== Metabolites in cecal contents of chow-fed mice on a normal light/dark cycle (Mus musculus, negative-mode LC-MS) ==

Cecal contents were collected from male C57BL/6J mice kept on standard grain-based chow under a regular 12-hour light/12-hour dark cycle for 10 weeks. They served as controls in a study of how circadian disruption and high-fat feeding reshape gut microbial metabolism and fatty liver disease. Cecal contents hold a mix of host secretions such as bile acids, diet residues and microbial fermentation products, and were profiled by untargeted reverse-phase LC-MS in negative ion mode.

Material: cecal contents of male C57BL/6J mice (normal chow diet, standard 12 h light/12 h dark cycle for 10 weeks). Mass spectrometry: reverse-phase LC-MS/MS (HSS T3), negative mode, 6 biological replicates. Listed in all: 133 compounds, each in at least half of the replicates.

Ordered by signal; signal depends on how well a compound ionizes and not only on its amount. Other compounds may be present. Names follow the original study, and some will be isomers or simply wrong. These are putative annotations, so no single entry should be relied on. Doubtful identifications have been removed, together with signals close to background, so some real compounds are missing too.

alpha-Muricholic acid
Cholic acid
7-Ketodeoxycholic acid
3-Oxocholic acid
Ketoleucine
Pantothenic acid
5-Hydroxyindoleacetic acid
Phenylalanine
Azelaic acid
Xanthine
2-Oxoglutaric acid
2'-Deoxyinosine
Sebacic acid
Glutamic acid
Thymidine
3-(3-Hydroxyphenyl)propanoic acid
N-Acetylglutamic acid
Inosine
Fructose
Taurocholic acid
Leucine
Murideoxycholic acid
7-Ketolithocholic acid
4-Pyridoxic acid
Suberic acid
Tryptophan
Deoxyuridine
Uridine
9,10-DiHOME
FA 20:4
Guanosine
12-Ketolithocholic acid
Ferulic acid
Kynurenic acid
FA 20:3
Xanthosine
Hydrocinnamic acid
N-Acetylaspartic acid
N-Acetylleucine
Ile-Asp
4-Hydroxyphenylacetic acid
Equol
Glucuronic acid
Lithocholic acid
4-Hydroxybenzaldehyde
N-Acetylglucosamine
Citrulline
Uric acid
12alpha-Hydroxy-3-oxo-5beta-cholanoic acid
Thymine
N-Acetyltryptophan
Malic acid
N-Acetylmethionine
2-Hydroxyglutaric acid
Glu-Phe
Valeric acid
Isocitric acid
Aspartic acid
Succinic acid
Myristic acid
FA 16:1
Ala-Glu
Palmitic acid
4-Hydroxyphenylpyruvic acid
Leu-Gln
Xanthurenic acid
Adenosine
Glyceric acid
N-Acetylalanine
Kynurenine
FA 22:5
Ile-Val
gamma-Linolenic acid
N-Acetylphenylalanine
Genistein
Gly-Phe
Alanine
4-Hydroxybenzoic acid
N-Acetyllysine
Ala-Tyr
N-Formylmethionine
Lactic acid
Lauric acid
Glutaric acid
Leu-Val
Asp-Leu
Pyruvic acid
Phe-Asp
Tetradecanedioic acid
Citric acid
N-Acetylvaline
EPA
Ile-Thr
Daidzein
Threonine
His-Thr
Gly-Val
Indole-3-propionic acid
2-Hydroxyisocaproic acid
Dihydrodaidzein
Urocanic acid
Ile-Asn
Phe-Thr
Serine
Protocatechuic acid
Ala-Ile
Glu-Val
2-Hydroxy-3-methylbutyric acid
Leu-Thr
3-Hydroxydecanoic acid
p-Cresol sulfate
Glycine
Tyr-Leu
Lys-Glu
Leu-Ala
Thr-Ile
Ile-Phe
Gln-Phe
Indole-3-carboxylic acid
Ala-Phe
Gln-Leu
Ile-Gln
Val-Val
Arginine
Tyr-Val
Myristoleic acid
Dihydrocaffeic acid
Leu-Trp
Met-Ala
Indoxyl sulfate
Biotin
Indolelactic acid
LPA 16:0

Bile acids lead the list, with the mouse-specific alpha-muricholic acid on top, followed by cholic acid and keto and oxo bile acids formed by gut bacteria. Soy isoflavones from the chow and their bacterial products (daidzein, dihydrodaidzein, equol, genistein) were detected, as were microbial phenolic acids and many short dipeptides.